Thymine

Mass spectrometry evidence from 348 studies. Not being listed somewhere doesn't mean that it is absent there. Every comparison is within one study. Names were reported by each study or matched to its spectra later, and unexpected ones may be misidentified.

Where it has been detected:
feces (Mus musculus) [43 studies]
feces (Homo sapiens) [34 studies]
liver (Mus musculus) [15 studies]
cecal contents (Mus musculus) [12 studies]
blood serum (Mus musculus) [12 studies]
colon contents (Mus musculus) [8 studies]
rumen fluid (Bos taurus) [7 studies]
cultured cells (Staphylococcus aureus) [7 studies]
cecal contents (Gallus gallus) [6 studies]
urine (Homo sapiens) [6 studies]
cultured cells (Escherichia coli) [4 studies]
saliva (Homo sapiens) [4 studies]
blood plasma (Mus musculus) [4 studies]
colon (Mus musculus) [4 studies]
cecal contents (Rattus norvegicus) [4 studies]
feces (Rattus norvegicus) [4 studies]
blood serum (Rattus norvegicus) [4 studies]
cultured cells (Salmonella enterica) [4 studies]
feces (Bos taurus) [3 studies]
blood plasma (Homo sapiens) [3 studies]
brain (Mus musculus) [3 studies]
intestinal contents (Mus musculus) [3 studies]
rectal contents (Bos taurus) [2 studies]
rumen fluid (Capra hircus) [2 studies]
liver (Eleutheronema tetradactylum) [2 studies]
nasal lavage fluid (Homo sapiens) [2 studies]
MDA-MB-231 cells (Homo sapiens) [2 studies]
cultured cells (Klebsiella pneumoniae) [2 studies]
intestinal contents (Larimichthys crocea) [2 studies]
heart (Mus musculus) [2 studies]
rumen fluid (Ovis aries) [2 studies]
liver (Rattus norvegicus) [2 studies]
cultured cells (Streptococcus pneumoniae) [2 studies]
soil (microbial community) [2 studies]
cultured cells (Acinetobacter baumannii) [1 study]
intestinal contents (Acrossocheilus fasciatus) [1 study]
salivary gland (Aedes aegypti) [1 study]
cultured cells (Aeromonas veronii) [1 study]
jejunal contents (Anas platyrhynchos) [1 study]
feces (Andrias davidianus) [1 study]
embryo (Anopheles gambiae) [1 study]
hindgut (Apis mellifera) [1 study]
whole plant (Arabidopsis thaliana) [1 study]
polyp (Aurelia coerulea) [1 study]
polyp (Aurelia coerulea with Bacillus paramycoides) [1 study]
cultured cells (Bacteria) [1 study]
midgut (Bombyx mori) [1 study]
whole larva (Bombyx mori) [1 study]
rumen fluid (Bos grunniens) [1 study]
jejunal contents (Bos taurus) [1 study]
mammary gland (Bos taurus) [1 study]
rectal contents (Capra hircus) [1 study]
feces (Capra hircus) [1 study]
ovary (Capra hircus) [1 study]
uterus (Capra hircus) [1 study]
pistil (Clematis) [1 study]
cultured cells (Comamonas testosteroni) [1 study]
intestinal contents (Cyprinus carpio) [1 study]
larva (Danio rerio) [1 study]
intestine (Danio rerio) [1 study]
whole body (Drosophila melanogaster) [1 study]
intestine (Eleutheronema tetradactylum) [1 study]
biofilm (Enterococcus faecalis) [1 study]
cultured cells (Enterococcus faecalis) [1 study]
hepatopancreas (Eriocheir sinensis) [1 study]
feces (Felis catus) [1 study]
lung (Gallus gallus) [1 study]
lung (Gallus gallus with Avian orthoavulavirus 1) [1 study]
blood serum (Gallus gallus) [1 study]
feces (Gallus gallus) [1 study]
tempeh (Glycine max with Rhizopus sp.) [1 study]
cultured cells (Helicobacter pylori) [1 study]
HEK293 cells (Homo sapiens) [1 study]
liver (Homo sapiens) [1 study]
heart (Homo sapiens) [1 study]
colorectal tumor (Homo sapiens) [1 study]
bronchoalveolar lavage fluid (Homo sapiens with Mycoplasma pneumoniae) [1 study]
vagina (Homo sapiens) [1 study]
HCT116 cells (Homo sapiens) [1 study]
bronchoalveolar lavage fluid (Homo sapiens) [1 study]
colostrum (Homo sapiens) [1 study]
diabetic foot ulcer (Homo sapiens with Staphylococcus aureus) [1 study]
left atrial appendage (Homo sapiens) [1 study]
kidney (Homo sapiens) [1 study]
biliary organoids (Homo sapiens) [1 study]
blood serum (Homo sapiens) [1 study]
AGS cells (Homo sapiens with Helicobacter pylori) [1 study]
AGS cells (Homo sapiens with Helicobacter pylori with Latilactobacillus sakei) [1 study]
AGS cells (Homo sapiens) [1 study]
sputum (Homo sapiens) [1 study]
Ramos cells (Homo sapiens) [1 study]
PC-3M cells (Homo sapiens) [1 study]
patient-derived xenograft tumor (Homo sapiens with Mus musculus) [1 study]
breast tumor (Homo sapiens) [1 study]
SCC13 cells (Homo sapiens) [1 study]
MCF-7 cells (Homo sapiens) [1 study]
neuroepithelial stem cells (Homo sapiens) [1 study]
ascending aorta (Homo sapiens) [1 study]
colorectum (Homo sapiens) [1 study]
Panc 10.05 cells (Homo sapiens) [1 study]
ISE6 cells (Ixodes scapularis) [1 study]
ISE6 cells (Ixodes scapularis with Anaplasma phagocytophilum) [1 study]
ISE6 cells (Ixodes scapularis with Borrelia burgdorferi) [1 study]
ISE6 cells (Ixodes scapularis with Rickettsia buchneri) [1 study]
hemolymph plasma (Litopenaeus vannamei with Vibrio parahaemolyticus) [1 study]
forewing (Lycorma delicatula) [1 study]
feces (Manis javanica with Manis pentadactyla) [1 study]
duodenal contents (Mus musculus) [1 study]
jejunal contents (Mus musculus) [1 study]
ileal contents (Mus musculus) [1 study]
bone marrow-derived dendritic cells (Mus musculus) [1 study]
oral squamous cell carcinoma (Mus musculus) [1 study]
MPC-5 cells (Mus musculus) [1 study]
feces (Mus musculus with Rhizopus microsporus) [1 study]
hepatocellular carcinoma (Mus musculus) [1 study]
jejunum (Mus musculus) [1 study]
feces (Mus musculus with Limosilactobacillus fermentum) [1 study]
MSIE cells (Mus musculus) [1 study]
liver tumor (Mus musculus) [1 study]
colonic contents (Mus musculus) [1 study]
gut contents (Mus musculus) [1 study]
intestinal contents (Mus musculus with Escherichia coli) [1 study]
stomach (Mus musculus) [1 study]
small intestinal content (Mus musculus) [1 study]
lens fiber cells (Mus musculus) [1 study]
embryonic stem cells (Mus musculus) [1 study]
placenta (Mus musculus) [1 study]
fetal serum (Mus musculus) [1 study]
embryonic fibroblasts (Mus musculus) [1 study]
kidney (Mus musculus) [1 study]
bone marrow-derived macrophages (Mus musculus) [1 study]
cultured cells (Mycobacterium tuberculosis) [1 study]
cultured cells (Mycolicibacterium smegmatis) [1 study]
blood serum (Oreochromis niloticus) [1 study]
longissimus dorsi muscle (Oryctolagus cuniculus) [1 study]
grain (Oryza sativa) [1 study]
longissimus dorsi muscle (Ovis aries) [1 study]
colonic contents (Ovis aries) [1 study]
feces (Ovis aries) [1 study]
rumen contents (Ovis aries) [1 study]
gill (Penaeus vannamei) [1 study]
cultured cells (Prochlorococcus marinus) [1 study]
cultured cells (Proteus mirabilis) [1 study]
cultured cells (Pseudomonas aeruginosa) [1 study]
cultured cells (Pseudomonas umsongensis) [1 study]
blood plasma (Rattus norvegicus) [1 study]
colon (Rattus norvegicus) [1 study]
esophagus (Rattus norvegicus) [1 study]
intestinal contents (Rattus norvegicus) [1 study]
CTX TNA2 cells (Rattus norvegicus) [1 study]
feces (Rhinolophus ferrumequinum) [1 study]
intestine (Seriola dumerili) [1 study]
intestinal contents (Siniperca chuatsi) [1 study]
cultured cells (Streptococcus pyogenes) [1 study]
cultured cells (Streptomyces ambofaciens) [1 study]
cultured cells (Streptomyces clavuligerus) [1 study]
cultured cells (Streptomyces coelicolor) [1 study]
cultured cells (Streptomyces virginiae) [1 study]
embryo (Strongylocentrotus purpuratus) [1 study]
blood serum (Sus scrofa) [1 study]
oocytes (Sus scrofa) [1 study]
feces (Sus scrofa) [1 study]
colon contents (Sus scrofa) [1 study]
placenta (Sus scrofa) [1 study]
heart (Sus scrofa) [1 study]
jejunal contents (Sus scrofa) [1 study]
cultured cells (Synechococcus sp.) [1 study]
fruiting body (Tremella fuciformis) [1 study]
leaf (Undaria pinnatifida) [1 study]
rhizosphere soil (microbial community) [1 study]
grassland soil (microbial community) [1 study]
pasture forage (microbial community) [1 study]
forest soil (microbial community) [1 study]
soil (microbial community with Glycine max) [1 study]
hindgut (microbial community with Apis mellifera) [1 study]
facial skin (microbial community with Mus musculus) [1 study]
rhizosphere soil (microbial community with Carthamus tinctorius) [1 study]
compost (microbial community with Agaricus bisporus) [1 study]
hot spring microbial mat (microbial community) [1 study]
supragingival dental plaque (microbial community with Homo sapiens) [1 study]
stinky tofu brine (microbial community with Glycine max) [1 study]
hindgut (microbial community with Bombus terrestris) [1 study]
rhizosphere soil (microbial community with Glycine max) [1 study]

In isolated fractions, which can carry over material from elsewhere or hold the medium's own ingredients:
Ect1/E6E7 cells, culture medium (Homo sapiens) [2 studies]
cultured cells, culture medium (Acinetobacter lwoffii) [1 study]
cultured cells, culture medium (Akkermansia muciniphila) [1 study]
cultured cells, extracellular vesicles (Bacillus subtilis) [1 study]
cultured cells, culture medium (Bacillus subtilis) [1 study]
root apoplastic fluid, culture medium (Brassica rapa with Pseudomonas sp.) [1 study]
duodenum, mucus (Camelus bactrianus) [1 study]
jejunum, mucus (Camelus bactrianus) [1 study]
ileum, mucus (Camelus bactrianus) [1 study]
cultured cells, culture medium (Enterococcus faecalis) [1 study]
cultured cells, culture medium (Enterococcus faecium) [1 study]
cultured cells, cell extract (Escherichia coli) [1 study]
cultured cells, outer membrane vesicles (Escherichia coli) [1 study]
culture medium (Escherichia coli) [1 study]
cultured cells, culture medium (Escherichia coli) [1 study]
Ect1/E6E7 cells, culture medium (Homo sapiens with Acinetobacter lwoffii) [1 study]
Ect1/E6E7 cells, culture medium (Homo sapiens with Gardnerella vaginalis) [1 study]
Ect1/E6E7 cells, culture medium (Homo sapiens with Lactobacillus crispatus) [1 study]
End1/E6E7 cells, culture medium (Homo sapiens) [1 study]
End1/E6E7 cells, culture medium (Homo sapiens with Gardnerella vaginalis) [1 study]
End1/E6E7 cells, culture medium (Homo sapiens with Lactobacillus crispatus) [1 study]
VK2/E6E7 cells, culture medium (Homo sapiens) [1 study]
VK2/E6E7 cells, culture medium (Homo sapiens with Gardnerella vaginalis) [1 study]
VK2/E6E7 cells, culture medium (Homo sapiens with Lactobacillus crispatus) [1 study]
HCE-T cells, culture medium (Homo sapiens) [1 study]
cultured cells, culture medium (Klebsiella aerogenes) [1 study]
cultured cells, culture medium (Lacticaseibacillus rhamnosus) [1 study]
cultured cells, culture medium (Lactobacillus crispatus) [1 study]
cultured cells, outer membrane vesicles (Lactococcus lactis) [1 study]
cultured cells, culture medium (Limosilactobacillus fermentum) [1 study]
cultured cells, culture medium (Morganella morganii) [1 study]
MSIE cells, culture medium (Mus musculus) [1 study]
root, root exudates (Musa acuminata) [1 study]
cultured cells, culture medium (Proteus mirabilis) [1 study]
cultured cells, culture medium (Providencia stuartii) [1 study]
cultured cells, culture medium (Pseudarthrobacter oxydans) [1 study]
cultured cells, culture medium (Rhizopus microsporus) [1 study]
cultured cells, culture medium (Sphingomonas montis) [1 study]
cultured cells, culture medium (Staphylococcus aureus) [1 study]
cultured cells, culture medium (Streptomyces sp. HU2014) [1 study]
cultured cells, culture medium (microbial community) [1 study]
synthetic bacterial community culture, culture medium (microbial community) [1 study]
biological soil crust, soil water (microbial community) [1 study]

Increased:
ssrA (tmRNA) deletion vs wild type [Aeromonas veronii C4 cells]: 1.7× (n=6)
human serum vs RPMI medium [Staphylococcus aureus strain BPH2760 cells]: 2.4× (n=6)
human serum vs RPMI medium [Staphylococcus aureus strain BPH2819 cells]: 4× (n=6)
human serum vs RPMI medium [Staphylococcus aureus strain BPH2947 cells]: 2.6× (n=6)
human serum vs RPMI medium [Staphylococcus aureus strain BPH2986 cells]: 2.5× (n=6)
spxB mutant vs wild type [Streptococcus pneumoniae D39 cells grown in chemically defined medium]: 2.4× (n=6)
spxB lctO double mutant vs wild type [Streptococcus pneumoniae D39 cells grown in chemically defined medium]: 1.7× (n=6)
live P. distasonis culture vs heat-killed inoculum (24 h in BHI) [BHI culture supernatant of Parabacteroides distasonis NSP007]: 6.5× (n=3)
bacterial colonization vs germ-free, at 9 weeks [feces of gnotobiotic C57BL/6J mice]: 29× (n=4)
yeast colonization vs germ-free, at 9 weeks [feces of gnotobiotic C57BL/6J mice]: 2.3× (n=4)
bacteria plus yeast colonization vs germ-free, at 9 weeks [feces of gnotobiotic C57BL/6J mice]: 27× (n=4)
bacteria plus yeasts vs yeasts alone, at 4 weeks [feces of gnotobiotic C57BL/6J mice]: 45× (n=3)
colonized with full BeeCom vs microbiota-deprived [hindguts of gnotobiotic Apis mellifera carnica worker bees]: 2.8× (n=10)
early supplementary milk replacer vs sow's milk only [jejunal contents of 21-day-old Bamei suckling piglets]: 3.3× (n=17)
2 mM butyrate (2 days) vs untreated [immortalized mouse small intestinal epithelial (MSIE) cells]: 3.2× (n=4)
KMT9α siRNA knockdown vs control siRNA (72 h) [human PC-3M prostate cancer cells]: 2× (n=6)
tobacco–safflower rotation at Longpan vs soybean–safflower rotation at Chenghai [rhizosphere soil of flowering safflower (Carthamus tinctorius) in field plots in Yunnan]: 1.5× (n=6)
apple orchard intercropping at Lijiang vs soybean–safflower rotation at Chenghai [rhizosphere soil of flowering safflower (Carthamus tinctorius) in field plots in Yunnan]: 2.1× (n=6)
Rhizophagus intraradices added vs not, both with Nigrospora oryzae [rhizosphere soil of soybean plants at flowering]: 3× (n=5)

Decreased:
thoracic aortic aneurysm vs non-diseased aorta [surgically resected human ascending aorta tissue]: 2.1× (n=21)
Charles River (hyperparasitemia-susceptible) vs Jackson (resistant) vendor mice [blood serum of 7-week-old female C57BL/6 mice]: 1.8× (n=6)
Envigo (hyperparasitemia-susceptible) vs Jackson (resistant) vendor mice [blood serum of 7-week-old female C57BL/6 mice]: 1.6× (n=6)
high-fat diet vs normal chow, both under normal light/dark cycle [cecal contents of male C57BL/6J mice]: 1.8× (n=6)
antibiotic cocktail vs none, both with EPA [colonic contents of mice]: 4× (n=6)
confrontation culture with fungal pathogen vs KH13 grown alone [mycelium of Streptomyces strain KH13 (Streptomyces virginiae) scraped from CPDA plates]: 5.4× (n=3)
RPMI + galactose vs RPMI + glucose [cells of Streptococcus pneumoniae blood isolate 180/15 (serotype 3)]: 1.7× (n=6)
RPMI + galactose vs RPMI + glucose [cells of Streptococcus pneumoniae ear isolate 947 (serotype 14)]: 1.8× (n=6)
pooled human serum vs RPMI 1640 medium [cells of Streptococcus pyogenes strain HKU419 (M1T1)]: 5× (n=6)
pooled human serum vs RPMI 1640 medium [cells of Streptococcus pyogenes strain 5448 (M1T1)]: 5.1× (n=6)
pooled human serum vs RPMI 1640 medium [cells of Streptococcus pyogenes strain SP444 (M4)]: 2.8× (n=6)
pooled human serum vs RPMI 1640 medium [cells of Streptococcus pyogenes strain PS006 (M28)]: 2.7× (n=6)
pooled human serum vs RPMI 1640 medium [cells of Streptococcus pyogenes strain PS003 (M77)]: 3.1× (n=6)
low-virulent vs high-virulent clinical strains [cells of clinical Acinetobacter baumannii isolates grown in LB medium to OD600 1.0]: 2.6× (n=10)
30% alcohol (8 weeks) vs no alcohol [duodenal contents of male C57BL/6 mice]: 3.3× (n=6)
Dubosiella newyorkensis DSM103457 gavage vs PBS, both in L-NAME/high-salt hypertensive mice [colonic feces of mice]: 2× (n=6)
functional constipation vs healthy [feces of adults]: 3× (n=21)
DSS-induced colitis vs untreated control [feces of adult C57BL/6J mice]: 3.2× (n=8)
antibiotic treatment vs untreated [feces of female C57BL/6J mice]: quantified only in control (n=8)
postnatal day 56 vs postnatal day 21, vehicle-treated [liver of C57BL/6 mice]: 1.8× (n=6)
15 days vs 0 days of fermentation [Changsha stinky tofu fermentation brine]: 3.6× (n=6)
60 days vs 0 days of fermentation [Changsha stinky tofu fermentation brine]: 7.3× (n=6)